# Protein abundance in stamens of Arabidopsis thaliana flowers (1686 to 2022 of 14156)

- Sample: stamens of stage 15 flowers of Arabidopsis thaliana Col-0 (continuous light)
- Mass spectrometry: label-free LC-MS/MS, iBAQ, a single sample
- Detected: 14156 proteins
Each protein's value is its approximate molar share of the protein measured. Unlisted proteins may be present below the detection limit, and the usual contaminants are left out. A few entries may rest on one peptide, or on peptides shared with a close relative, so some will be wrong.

HSBP (Heat shock factor-binding protein) [Q8GW48]: 110 ppm; At4g31140 (Glucan endo-1,3-beta-glucosidase 5) [Q9M088]: 110 ppm; EXPA3 (Expansin-A3) [O80932]: 110 ppm; CPK11 (Calcium-dependent protein kinase 11) [Q39016]: 110 ppm; At5g61240 (Cf-5 disease resistance protein-like) [AT5G61240]: 110 ppm; At1g12070 (At1g12070) [AT1G12070]: 110 ppm; TOM40-1 (Mitochondrial import receptor subunit TOM40-1) [Q9LHE5]: 110 ppm; PUMP5 (Mitochondrial uncoupling protein 5) [Q9SJY5]: 110 ppm; At5g16590 (Probable inactive receptor kinase At5g16590) [Q9FMD7]: 110 ppm; At1g55265 (Uncharacterized protein) [AT1G55265]: 110 ppm; GLU2 (Ferredoxin-dependent glutamate synthase 2, chloroplastic) [Q9T0P4]: 110 ppm; AT2G32090: 110 ppm; ETFA (Electron transfer flavoprotein subunit alpha, mitochondrial) [Q9C6I6]: 110 ppm; AT4G17720: 110 ppm; At5g42850 (Thioredoxin-like protein Clot) [Q9FMN4]: 110 ppm.
TGD2 (Protein TRIGALACTOSYLDIACYLGLYCEROL 2, chloroplastic) [Q9LTR2]: 110 ppm; ERD7 (Protein EARLY-RESPONSIVE TO DEHYDRATION 7, chloroplastic) [O48832]: 110 ppm; WIN1 (Acetylornithine aminotransferase, chloroplastic/mitochondrial) [Q9M8M7]: 110 ppm; At1g14010 (Transmembrane emp24 domain-containing protein p24delta7) [Q8GYG1]: 110 ppm; At2g39080 (Uncharacterized protein At2g39080) [AT2G39080]: 110 ppm; CLPB3 (Chaperone protein ClpB3, chloroplastic) [Q9LF37]: 110 ppm; ARP7 (Actin-related protein 7) [Q8L4Y5]: 110 ppm; KDSB (3-deoxy-manno-octulosonate cytidylyltransferase, mitochondrial) [Q9C920]: 110 ppm; BCE2 (Lipoamide acyltransferase component of branched-chain alpha-keto acid dehydrogenase complex, mitochondrial) [Q9M7Z1]: 110 ppm; CPRD49 (GDSL esterase/lipase CPRD49) [Q9SRM5]: 110 ppm; ACA11 (Putative calcium-transporting ATPase 11, plasma membrane-type) [Q9M2L4]: 110 ppm; PLC2 (Phosphoinositide phospholipase C 2) [Q39033]: 110 ppm; PAI1 (N-(5'-phosphoribosyl)anthranilate isomerase 1, chloroplastic) [Q42440]: 110 ppm; TRX1 (Thioredoxin H1) [P29448]: 110 ppm; PDC2 (Pyruvate decarboxylase 2) [Q9FFT4]: 110 ppm.
LCB1 (Long chain base biosynthesis protein 1) [Q94IB8]: 110 ppm; At1g04680 (Probable pectate lyase 1) [Q940Q1]: 110 ppm; AT1G15140: 110 ppm; PPL1 (PsbP-like protein 1, chloroplastic) [P82538]: 110 ppm; At1g09870 (Multiple inositol polyphosphate phosphatase 1) [AT1G09870]: 110 ppm; rpl14 (Large ribosomal subunit protein uL14c) [P56792]: 110 ppm; GASA1 (Gibberellin-regulated protein 1) [P46689]: 110 ppm; SKU5 (Monocopper oxidase-like protein SKU5) [Q9SU40]: 110 ppm; CML26 (Probable calcium-binding protein CML26) [Q9C9U8]: 110 ppm; RCCR (Red chlorophyll catabolite reductase, chloroplastic) [Q8LDU4]: 110 ppm; PER34 (Peroxidase 34) [Q9SMU8]: 110 ppm; At2g33845 (Expressed protein) [AT2G33845]: 110 ppm; UBC14 (Ubiquitin-conjugating enzyme E2 14) [P42747]: 110 ppm; IPS1 (Inositol-3-phosphate synthase isozyme 1) [P42801]: 110 ppm; CBC2 (Serine/threonine-protein kinase 52) [Q9FGB1]: 110 ppm.
ISS1 (Aromatic aminotransferase ISS1) [Q9C969]: 110 ppm; At2g18770 (Signal recognition particle receptor subunit beta) [AT2G18770]: 110 ppm; GSTU17 (Glutathione S-transferase U17) [Q9FUS8]: 110 ppm; CYP73A5 (Trans-cinnamate 4-monooxygenase) [P92994]: 110 ppm; STIC2 (Nucleoid-associated protein At2g24020, chloroplastic) [O82230]: 110 ppm; SCPL26 (Serine carboxypeptidase-like 26) [Q9ZQQ0]: 110 ppm; HIPP25 (Heavy metal-associated isoprenylated plant protein 25) [O49613]: 110 ppm; At5g36230 (ARM repeat superfamily protein) [AT5G36230]: 110 ppm; At3g55140 (Pectate lyase) [AT3G55140]: 110 ppm; ACA2 (Calcium-transporting ATPase 2, plasma membrane-type) [O81108]: 110 ppm; TIM9 (Mitochondrial import inner membrane translocase subunit TIM9) [Q9XGX9]: 110 ppm; At3g48460 (GDSL esterase/lipase At3g48460) [Q9STM6]: 110 ppm; PAB8 (Polyadenylate-binding protein 8) [Q9FXA2]: 110 ppm; OTU2 (OVARIAN TUMOR DOMAIN-containing deubiquitinating enzyme 2) [Q9LPT6]: 110 ppm; HISN1B (ATP phosphoribosyltransferase 2, chloroplastic) [Q8GSJ1]: 110 ppm.
At5g27430 (Signal peptidase complex subunit 3B) [Q53YF3]: 110 ppm; At4g36750 (Probable NAD(P)H dehydrogenase (quinone) FQR1-like 2) [O23207]: 110 ppm; CHLI2 (Magnesium-chelatase subunit ChlI-2, chloroplastic) [Q5XF33]: 110 ppm; OEP24B (Outer envelope pore protein 24B, chloroplastic) [Q8H0Y1]: 110 ppm; PHOS32 (Universal stress protein PHOS32) [Q8VYN9]: 110 ppm; CP31B (RNA-binding protein CP31B, chloroplastic) [Q9FGS0]: 110 ppm; At5g44390 (Berberine bridge enzyme-like 25) [Q9FKU9]: 110 ppm; OTC (Ornithine transcarbamylase, chloroplastic) [O50039]: 100 ppm; PER72 (Peroxidase 72) [Q9FJZ9]: 100 ppm; At2g21530 (At2g21530) [AT2G21530]: 100 ppm; STR4 (Rhodanese-like domain-containing protein 4, chloroplastic) [Q9M158]: 100 ppm; ABCI20 (ABC transporter I family member 20) [Q9LZ98]: 100 ppm; TOC34 (Translocase of chloroplast 34, chloroplastic) [Q38906]: 100 ppm; At5g24940 (Probable protein phosphatase 2C 71) [Q4PSE8]: 100 ppm; ENODL6 (Early nodulin-like protein 6) [Q4PSZ8]: 100 ppm.
At3g14920 (Peptide N-acetyl-beta-D-glucosaminyl asparaginase amidase A N-terminal domain-containing protein) [AT3G14920]: 100 ppm; ARP4 (Actin-related protein 4) [Q84M92]: 100 ppm; Mge2 (GrpE protein homolog 2, mitochondrial) [Q8LB47]: 100 ppm; UGGT (UDP-glucose:glycoprotein glucosyltransferase) [Q0WL80]: 100 ppm; PYR1 (Abscisic acid receptor PYR1) [O49686]: 100 ppm; At3g60450 (Phosphoglycerate mutase family protein) [AT3G60450]: 100 ppm; RHL1 (DNA-binding protein RHL1) [O81242]: 100 ppm; GSTT1 (Glutathione S-transferase T1) [Q9ZRT5]: 100 ppm; CHY1 (3-hydroxyisobutyryl-CoA hydrolase 1) [Q9LKJ1]: 100 ppm; RSZ22 (Serine/arginine-rich splicing factor RSZ22) [O81126]: 100 ppm; MIRO2 (Mitochondrial Rho GTPase 2) [F4J0W4]: 100 ppm; At5g35180 (ENHANCED DISEASE RESISTANCE protein (DUF1336)) [AT5G35180]: 100 ppm; At5g11810 (Uncharacterized protein) [AT5G11810]: 100 ppm; RABA1C (Ras-related protein RABA1c) [Q9FK68]: 100 ppm; PHB2 (Prohibitin-2, mitochondrial) [Q9ZNT7]: 100 ppm.
At4g32105 ((thale cress) hypothetical protein) [AT4G32105]: 100 ppm; CML25 (Probable calcium-binding protein CML25) [Q9FYK2]: 100 ppm; At1g75030 (TLP-3) [AT1G75030]: 100 ppm; At1g26550 (Peptidyl-prolyl cis-trans isomerase) [AT1G26550]: 100 ppm; ARAC5 (Rac-like GTP-binding protein ARAC5) [Q38937]: 100 ppm; TOM20-2 (Mitochondrial import receptor subunit TOM20-2) [P82873]: 100 ppm; RPL12C (Large ribosomal subunit protein bL12cx) [P36212]: 100 ppm; VSR4 (Vacuolar-sorting receptor 4) [Q56ZQ3]: 100 ppm; At3g24360 (3-hydroxyisobutyryl-CoA hydrolase-like protein 4, mitochondrial) [Q9LK08]: 100 ppm; GDPDL7 (Glycerophosphodiester phosphodiesterase GDPDL7) [Q9LVN0]: 100 ppm; At4g21580 (Enoyl reductase (ER) domain-containing protein) [AT4G21580]: 100 ppm; At4g22670 (FAM10 family protein At4g22670) [Q93YR3]: 100 ppm; emb2734 [AT5G19820]: 100 ppm; FER3 (Ferritin-3, chloroplastic) [Q9LYN2]: 100 ppm; At3g61260 (Uncharacterized protein At3g61260) [Q9M2D8]: 100 ppm.
UXS5 (UDP-glucuronic acid decarboxylase 5) [Q9SN95]: 100 ppm; At2g22795 (Uncharacterized protein) [AT2G22795]: 100 ppm; SULTR3;5 (Probable sulfate transporter 3.5) [Q94LW6]: 100 ppm; DDI1 (Protein DNA-DAMAGE INDUCIBLE 1) [Q1EBV4]: 100 ppm; AT4G16060: 100 ppm; TMN8 (Transmembrane 9 superfamily member 8) [F4KIB2]: 100 ppm; HGO (Homogentisate 1,2-dioxygenase) [Q9ZRA2]: 100 ppm; AT4G10750: 100 ppm; PBD1 (Proteasome subunit beta type-2-A) [O23714]: 100 ppm; At1g35190 (Fe2OG dioxygenase domain-containing protein) [AT1G35190]: 100 ppm; At5g23250 (Succinate--CoA ligase [ADP-forming] subunit alpha-2, mitochondrial) [Q8LAD2]: 100 ppm; At3g18860 (Transducin family protein / WD-40 repeat family protein) [AT3G18860]: 100 ppm; COX1 (Cytochrome c oxidase subunit 1) [P60620]: 100 ppm; P5CSA (Delta-1-pyrroline-5-carboxylate synthase A) [P54887]: 100 ppm; At1g76140 (Prolyl endopeptidase) [AT1G76140]: 100 ppm.
atpE (ATP synthase epsilon chain, chloroplastic) [P09468]: 100 ppm; VHA-a2 (V-type proton ATPase subunit a2) [Q9SJT7]: 100 ppm; AT4G17100: 100 ppm; CSN5A (COP9 signalosome complex subunit 5a) [Q8LAZ7]: 100 ppm; PANK2 (Pantothenate kinase 2) [Q8L5Y9]: 100 ppm; CYP22 (Peptidyl-prolyl cis-trans isomerase CYP22) [Q9ZVJ4]: 100 ppm; ALY1 (THO complex subunit 4A) [Q8L773]: 100 ppm; At4g39280 (Phenylalanine--tRNA ligase alpha subunit, cytoplasmic) [Q9T034]: 100 ppm; At1g52730 (Serine-threonine kinase receptor-associated protein) [AT1G52730]: 100 ppm; PGL3 (6-phosphogluconolactonase 3, chloroplastic) [Q84WW2]: 99 ppm; At5g13350 ((thale cress) hypothetical protein) [AT5G13350]: 99 ppm; RACK1B (Small ribosomal subunit protein RACK1y) [Q9C4Z6]: 99 ppm; RPL10AB (Large ribosomal subunit protein uL1y) [P59230]: 99 ppm; At5g21105 (L-ascorbate oxidase) [AT5G21105]: 99 ppm; PLIM2B (LIM domain-containing protein PLIM2b) [Q1ECF5]: 99 ppm.
STT3A (Dolichyl-diphosphooligosaccharide--protein glycosyltransferase subunit STT3A) [Q93ZY3]: 99 ppm; VPS53 (Vacuolar protein sorting-associated protein 53 A) [Q0WQF4]: 99 ppm; At3g49470 (Nascent polypeptide-associated complex subunit alpha-like protein 2) [Q94JX9]: 99 ppm; MPK6 (Mitogen-activated protein kinase 6) [Q39026]: 99 ppm; HSP70-7 (Heat shock 70 kDa protein 7, chloroplastic) [Q9LTX9]: 99 ppm; PATL3 (Patellin-3) [Q56Z59]: 99 ppm; PAP6 (Plastid-lipid-associated protein 6, chloroplastic) [Q9LW57]: 99 ppm; UGE3 (Bifunctional UDP-glucose 4-epimerase and UDP-xylose 4-epimerase 3) [Q8LDN8]: 99 ppm; THF1 (Protein THYLAKOID FORMATION 1, chloroplastic) [Q9SKT0]: 98 ppm; CSP41B (Chloroplast stem-loop binding protein of 41 kDa b, chloroplastic) [Q9SA52]: 98 ppm; ACLB-1 (ATP-citrate synthase beta chain protein 1) [Q9C522]: 98 ppm; NAGK (Acetylglutamate kinase, chloroplastic) [Q9SCL7]: 98 ppm; At5g15910 (NAD(P)-binding Rossmann-fold superfamily protein) [AT5G15910]: 98 ppm; At5g64030 (Probable methyltransferase PMT26) [Q8L7V3]: 98 ppm; SKD1 (Protein SUPPRESSOR OF K(+) TRANSPORT GROWTH DEFECT 1) [Q9ZNT0]: 98 ppm.
SIP1-1 (Aquaporin SIP1-1) [Q9M8W5]: 98 ppm; At1g21440 (At1g21440) [AT1G21440]: 98 ppm; PYRD (Dihydroorotate dehydrogenase (quinone), mitochondrial) [P32746]: 98 ppm; At3g47070 (Uncharacterized protein At3g47070) [AT3G47070]: 98 ppm; At5g64460 (Phosphoglycerate mutase-like protein 1) [Q9FGF0]: 98 ppm; At1g01800 (NAD(P)-binding Rossmann-fold superfamily protein) [AT1G01800]: 98 ppm; At5g51030 (Short-chain dehydrogenase/reductase) [AT5G51030]: 98 ppm; THI1 (Thiamine thiazole synthase, chloroplastic) [Q38814]: 98 ppm; HXK2 (Hexokinase-2) [P93834]: 97 ppm; QRT3 (Polygalacturonase QRT3) [O49432]: 97 ppm; AAE11 (Butyrate--CoA ligase AAE11, peroxisomal) [Q9C8D4]: 97 ppm; At1g04430 (Probable methyltransferase PMT8) [Q940J9]: 97 ppm; SGPP (Haloacid dehalogenase-like hydrolase domain-containing protein Sgpp) [Q9ZVJ5]: 97 ppm; CEP1 (KDEL-tailed cysteine endopeptidase CEP1) [Q9FGR9]: 97 ppm; EMB2731 (ER membrane protein complex subunit 8/9 homolog) [Q9FG71]: 97 ppm.
At2g25280 (Protein MEMO1) [AT2G25280]: 97 ppm; At4g25040 (CASP-like protein 1F1) [Q9M0L3]: 97 ppm; At1g71950 (Inhibitor I9 domain-containing protein) [AT1G71950]: 97 ppm; UGT74D1 (UDP-glycosyltransferase 74D1) [Q9SKC5]: 97 ppm; MSI1 (Histone-binding protein MSI1) [O22467]: 97 ppm; At5g05670 (Signal recognition particle receptor subunit beta) [AT5G05670]: 97 ppm; GAUT1 (Polygalacturonate 4-alpha-galacturonosyltransferase) [Q9LE59]: 97 ppm; At1g42480 (TLR4 regulator/MIR-interacting MSAP protein) [AT1G42480]: 97 ppm; SKP1A (SKP1-like protein 1A) [Q39255]: 97 ppm; PHOS34 (Universal stress protein PHOS34) [Q8L4N1]: 96 ppm; ATARFC1 [AT3G22950]: 96 ppm; EIF(ISO)4G1 (Eukaryotic translation initiation factor isoform 4G-1) [Q93ZT6]: 96 ppm; At1g11360 (UspA domain-containing protein) [AT1G11360]: 96 ppm; At3g11400 (Eukaryotic translation initiation factor 3 subunit like protein) [AT3G11400]: 96 ppm; RABB1B (Ras-related protein RABB1b) [Q38922]: 96 ppm.
LAP2 (Leucine aminopeptidase 2, chloroplastic) [Q944P7]: 96 ppm; PLA2-DELTA (Phospholipase A2-delta) [Q8GV50]: 96 ppm; At2g25970 (K Homology domain-containing protein) [AT2G25970]: 96 ppm; AGD5 (ADP-ribosylation factor GTPase-activating protein AGD5) [Q9FL69]: 96 ppm; At5g17000 (2-alkenal reductase [NAD(P)(+)]) [AT5G17000]: 96 ppm; PDIL1-6 (Protein disulfide isomerase-like 1-6) [Q66GQ3]: 96 ppm; DCP5 (Protein decapping 5) [Q9C658]: 96 ppm; AT4G38350: 96 ppm; At1g32780 (Alcohol dehydrogenase-like 3) [A1L4Y2]: 96 ppm; At1g67280 (Probable lactoylglutathione lyase, chloroplastic) [Q8W593]: 96 ppm; AT5G25757: 95 ppm; DRP1E (Phragmoplastin DRP1E) [Q9FNX5]: 95 ppm; CYTB5-B (Cytochrome b5 isoform B) [O48845]: 95 ppm; AT3G05000: 95 ppm; RTNLB3 (Reticulon-like protein B3) [Q9SH59]: 95 ppm.
TPS24 (Beta-myrcene/(E)-beta-ocimene synthase 2, chloroplastic) [Q9LRZ6]: 95 ppm; GPX5 (Probable glutathione peroxidase 5) [Q9LYB4]: 95 ppm; SRC2 (Protein SRC2 homolog) [O04023]: 95 ppm; At3g61870 (Plant/protein) [AT3G61870]: 95 ppm; S-ACP-DES1 (Stearoyl-[acyl-carrier-protein] 9-desaturase 1, chloroplastic) [Q9LF04]: 95 ppm; At5g18800 (NADH dehydrogenase [ubiquinone] 1 alpha subcomplex subunit 8-B) [Q8LGE7]: 94 ppm; AIG2LB (AIG2-like protein B) [Q9FIX1]: 94 ppm; GPX1 (Phospholipid hydroperoxide glutathione peroxidase 1, chloroplastic) [P52032]: 94 ppm; At1g08160 (Uncharacterized protein At1g08160) [Q8VZ13]: 94 ppm; AAO4 (Aldehyde oxidase 4) [Q7G191]: 94 ppm; TRX9 (Thioredoxin H9) [Q9C9Y6]: 94 ppm; At4g28706 (PfkB-like carbohydrate kinase family protein) [AT4G28706]: 94 ppm; VPS33 (Vacuolar protein-sorting-associated protein 33 homolog) [Q94KJ7]: 94 ppm; At1g67360 (REF/SRPP-like protein At1g67360) [Q9FYF7]: 94 ppm; At3g19310 (MAP3K protein kinase-like protein) [AT3G19310]: 94 ppm.
TWN2 (Valine--tRNA ligase, mitochondrial 1) [P93736]: 94 ppm; UGT78D1 (Flavonol-3-O-rhamnosyltransferase) [Q9S9P6]: 93 ppm; At1g52670 ((thale cress) hypothetical protein) [AT1G52670]: 93 ppm; CHL (Chloroplastic lipocalin) [Q9STS7]: 93 ppm; DHQS (3-dehydroquinate synthase, chloroplastic) [Q8VYV7]: 93 ppm; CAR7 (Protein C2-DOMAIN ABA-RELATED 7) [Q9SSL1]: 93 ppm; At3g05230 (Signal peptidase complex subunit 3A) [Q9MA96]: 93 ppm; SPDSYN2 (Spermidine synthase 2) [O48661]: 93 ppm; At3g03980 (NADPH-dependent aldehyde reductase-like protein, chloroplastic) [Q9SQR4]: 93 ppm; petD (Cytochrome b6-f complex subunit 4) [P56774]: 93 ppm; SRP19 (Signal recognition particle 19 kDa protein) [Q943Z6]: 93 ppm; VTE1 (Tocopherol cyclase, chloroplastic) [Q94FY7]: 93 ppm; At5g38830 (Cysteine--tRNA ligase 2, cytoplasmic) [B3LFA4]: 93 ppm; UBC13 (Ubiquitin-conjugating enzyme E2 13) [Q42541]: 92 ppm; ASB2 (Anthranilate synthase beta subunit 2, chloroplastic) [Q9FJM5]: 92 ppm.
At1g16350 (Inosine-5'-monophosphate dehydrogenase 2) [Q9SA34]: 92 ppm; GDH1 (Glutamate dehydrogenase 1) [Q43314]: 92 ppm; GSA1 (Glutamate-1-semialdehyde 2,1-aminomutase 1, chloroplastic) [P42799]: 92 ppm; At4g10050 (Protein phosphatase methylesterase 1) [AT4G10050]: 92 ppm; CPA (N-carbamoylputrescine amidase) [Q8VYF5]: 92 ppm; At3g53970 (Probable proteasome inhibitor) [Q9M330]: 92 ppm; GRXS15 (Monothiol glutaredoxin-S15, mitochondrial) [Q8LBK6]: 92 ppm; At1g27350 (At1g27330) [AT1G27350]: 92 ppm; At3g12050 (Uncharacterized protein At3g12050) [AT3G12050]: 91 ppm; GRF9 (14-3-3-like protein GF14 mu) [Q96299]: 91 ppm; At2g34040 (Apoptosis inhibitory protein 5 (API5)) [AT2G34040]: 91 ppm; At2g37400 (Uncharacterized protein) [AT2G37400]: 91 ppm; P2 (NADP-dependent alkenal double bond reductase P2) [Q39173]: 91 ppm; At2g16760 (Calcium-dependent phosphotriesterase superfamily protein) [AT2G16760]: 91 ppm; HEXO3 (Beta-hexosaminidase 3) [Q8L7S6]: 91 ppm.
DAPB1 (4-hydroxy-tetrahydrodipicolinate reductase 1, chloroplastic) [O80574]: 91 ppm; AAE15 (Long-chain-fatty-acid--[acyl-carrier-protein] ligase AEE15, chloroplastic) [Q8W471]: 91 ppm; At2g37470 (Histone H2B.4) [Q9ZUS0]: 91 ppm; At4g00090 (AT4g00090/F6N15_8) [AT4G00090]: 91 ppm; AVPL1 (Pyrophosphate-energized membrane proton pump 2) [Q56ZN6]: 91 ppm; At1g05350 (Ubiquitin-like modifier-activating enzyme 5) [O23034]: 90 ppm; CRRSP35 (Putative cysteine-rich repeat secretory protein 35) [Q9LRK2]: 90 ppm; At4g26910 (Dihydrolipoyllysine-residue succinyltransferase component of 2-oxoglutarate dehydrogenase complex 2, mitochondrial) [Q8H107]: 90 ppm; RPP3A (Large ribosomal subunit protein P3z) [Q9SVZ6]: 90 ppm; TSB2 (Tryptophan synthase beta chain 2, chloroplastic) [P25269]: 90 ppm; At3g52990 (Pyruvate kinase) [AT3G52990]: 90 ppm; HEME2 (Uroporphyrinogen decarboxylase 2, chloroplastic) [O22886]: 90 ppm; FBA1 (Fructose-bisphosphate aldolase 1, chloroplastic) [Q9SJU4]: 90 ppm; At1g63290 (Ribulose-phosphate 3-epimerase) [AT1G63290]: 90 ppm; SAC7 (Phosphoinositide phosphatase SAC7) [Q9C5G5]: 90 ppm.
DRG1 (Developmentally-regulated G-protein 1) [Q9LQK0]: 90 ppm; At3g11800 ((thale cress) hypothetical protein) [AT3G11800]: 90 ppm; At5g51830 (Probable fructokinase-7) [Q9FLH8]: 90 ppm; CML29 (Probable calcium-binding protein CML29) [Q9LF54]: 89 ppm; clpP1 (Chloroplastic ATP-dependent Clp protease proteolytic subunit 1) [P56772]: 89 ppm; TPL (Protein TOPLESS) [Q94AI7]: 89 ppm; PSAT2 (Phosphoserine aminotransferase 2, chloroplastic) [Q9SHP0]: 89 ppm; SHM3 (Serine hydroxymethyltransferase 3, chloroplastic) [Q94JQ3]: 89 ppm; NTF2 (Nuclear transport factor 2) [Q9FME2]: 89 ppm; PURA1 (Transcription factor Pur-alpha 1) [Q9SKZ1]: 89 ppm; rpl2-A (Large ribosomal subunit protein uL2cz/uL2cy) [P56791]: 89 ppm; CLH1 (Chlorophyllase-1) [O22527]: 89 ppm; SDH2-2 (Succinate dehydrogenase [ubiquinone] iron-sulfur subunit 2, mitochondrial) [Q8LB02]: 89 ppm; ISPG (4-hydroxy-3-methylbut-2-en-1-yl diphosphate synthase (ferredoxin), chloroplastic) [F4K0E8]: 89 ppm; BCCP2 (Biotin carboxyl carrier protein of acetyl-CoA carboxylase 2, chloroplastic) [Q9LLC1]: 89 ppm.
At5g58490 (NAD-dependent epimerase/dehydratase domain-containing protein) [AT5G58490]: 89 ppm; At3g53065 (SUEL-type lectin domain-containing protein) [AT3G53065]: 89 ppm; At2g40290 (Eukaryotic translation initiation factor 2 subunit alpha homolog) [Q9SIZ2]: 88 ppm; At2g02400 (NAD(P)-binding Rossmann-fold superfamily protein) [AT2G02400]: 88 ppm; RABH1E (Ras-related protein RABH1e) [Q9LFT9]: 88 ppm; AMC9 (Metacaspase-9) [Q9FYE1]: 88 ppm; At2g19010 (GDSL esterase/lipase At2g19010) [O65921]: 88 ppm; CYP76C3 (Cytochrome P450 76C3) [O64638]: 88 ppm; RPL7AA (Large ribosomal subunit protein eL8z) [P49692]: 88 ppm; NAA15 (N-terminal acetyltransferase A complex auxiliary subunit NAA15) [Q8VZM1]: 88 ppm; AGM1 (Arabinogalactan O-methyltransferase 1) [Q9C7F9]: 88 ppm; At1g56700 (Peptidase C15, pyroglutamyl peptidase I-like protein) [AT1G56700]: 88 ppm; NADP-ME4 (NADP-dependent malic enzyme 4, chloroplastic) [Q9CA83]: 88 ppm; BSD2 (Protein BUNDLE SHEATH DEFECTIVE 2, chloroplastic) [Q9SN73]: 87 ppm; TSB1 (Tryptophan synthase beta chain 1, chloroplastic) [P14671]: 87 ppm.
FIM5 (Fimbrin-5) [Q9FKI0]: 87 ppm; At2g45180 (At2g45180) [AT2G45180]: 87 ppm; AKR4C10 (Aldo-keto reductase family 4 member C10) [Q84TF0]: 87 ppm; B''DELTA (Probable serine/threonine protein phosphatase 2A regulatory subunit B''delta) [Q9SLI8]: 87 ppm; AAE13 (Malonate--CoA ligase) [Q8H151]: 87 ppm; P4H5 (Prolyl 4-hydroxylase 5) [Q24JN5]: 87 ppm; At1g54020 (GDSL esterase/lipase At1g54020) [Q9C5N8]: 87 ppm; At4g18970 (GDSL esterase/lipase At4g18970) [Q93YW8]: 87 ppm; At3g13560 (Glucan endo-1,3-beta-glucosidase 4) [Q94CD8]: 87 ppm; CLPP6 (ATP-dependent Clp protease proteolytic subunit 6, chloroplastic) [Q9SAA2]: 87 ppm; PECT1 (Ethanolamine-phosphate cytidylyltransferase) [Q9ZVI9]: 87 ppm; At4g02340 (soluble epoxide hydrolase) [AT4G02340]: 87 ppm; AOC3 (Allene oxide cyclase 3, chloroplastic) [Q9LS01]: 87 ppm; EMB1027 (Arginine--tRNA ligase, chloroplastic/mitochondrial) [O23247]: 87 ppm; RAE1 (Protein RAE1) [Q38942]: 86 ppm.
TSA1 (Tryptophan synthase alpha chain, chloroplastic) [Q42529]: 86 ppm; RBSK (Ribokinase) [A1A6H3]: 86 ppm; At5g61510 (Probable quinone oxidoreductase) [AT5G61510]: 86 ppm; VIK (Serine/threonine-protein kinase VIK) [Q9XI87]: 86 ppm; At1g19130 (RmlC-like jelly roll fold protein) [AT1G19130]: 86 ppm; At3g10570 (Putative cytochrome p450) [AT3G10570]: 86 ppm; SEC61G3 (Protein transport protein Sec61 subunit gamma-3) [Q9SMP2]: 86 ppm; COX6B-3 (Cytochrome c oxidase subunit 6b-3) [Q9SUD3]: 86 ppm; CALS5 (Callose synthase 5) [Q3B724]: 86 ppm; UXS4 (UDP-glucuronic acid decarboxylase 4) [Q8S8T4]: 86 ppm; ABC1 (Protein ABC transporter 1, mitochondrial) [Q9SBB2]: 86 ppm; GET3A (ATPase GET3A) [Q949M9]: 86 ppm; SAP130A [AT3G55220]: 86 ppm; At1g71840 (Transducin family protein / WD-40 repeat family protein) [AT1G71840]: 86 ppm; PMAT1 (Phenolic glucoside malonyltransferase 1) [Q940Z5]: 86 ppm.
CHLM (Magnesium protoporphyrin IX methyltransferase, chloroplastic) [Q9SW18]: 86 ppm; PABN1 (Polyadenylate-binding protein 1) [Q93VI4]: 86 ppm; LHB1B2 [AT2G34420]: 86 ppm; At1g75680 (Endoglucanase 10) [Q8LCP6]: 85 ppm; GLX2-4 (Probable hydroxyacylglutathione hydrolase 2, chloroplastic) [Q8LDW8]: 85 ppm; CAD4 (Cinnamyl alcohol dehydrogenase 4) [P48523]: 85 ppm; PRA1B1 (PRA1 family protein B1) [Q9LYN0]: 85 ppm; At1g11930 (Pyridoxal phosphate homeostasis protein) [AT1G11930]: 85 ppm; RLP51 (Receptor-like protein 51) [Q9SN38]: 85 ppm; PVA13 (Vesicle-associated protein 1-3) [Q84WW5]: 85 ppm; UBP12 (Ubiquitin C-terminal hydrolase 12) [Q9FPT1]: 85 ppm; APS1 (ATP sulfurylase 1, chloroplastic) [Q9LIK9]: 85 ppm; At4g12340 (AT4g12340/T4C9_180) [AT4G12340]: 84 ppm; CYCLASE2 (Cyclase-like protein 2) [Q94JT5]: 84 ppm; RPL31B (Large ribosomal subunit protein eL31y) [Q9STR1]: 84 ppm.
FTSZ2-2 (Cell division protein FtsZ homolog 2-2, chloroplastic) [Q9LXJ0]: 84 ppm; At3g51000 (soluble epoxide hydrolase) [AT3G51000]: 84 ppm; APK1 (Adenylyl-sulfate kinase 1, chloroplastic) [Q43295]: 84 ppm; DSK2A (Ubiquitin domain-containing protein DSK2a) [Q9SII9]: 84 ppm; At5g54750 (Trafficking protein particle complex subunit) [AT5G54750]: 84 ppm; FTRC (Ferredoxin-thioredoxin reductase catalytic chain, chloroplastic) [Q9SJ89]: 84 ppm; At1g62450 (Rho GDP-dissociation inhibitor 1) [AT1G62450]: 84 ppm.